**PC 16:1_22:5**

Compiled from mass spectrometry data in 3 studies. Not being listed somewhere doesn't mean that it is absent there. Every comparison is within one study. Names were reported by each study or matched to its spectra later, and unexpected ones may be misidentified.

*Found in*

- blood plasma (Mus musculus) — 1 study
- milk (Mus musculus) — 1 study
- blood serum (Rattus norvegicus) — 1 study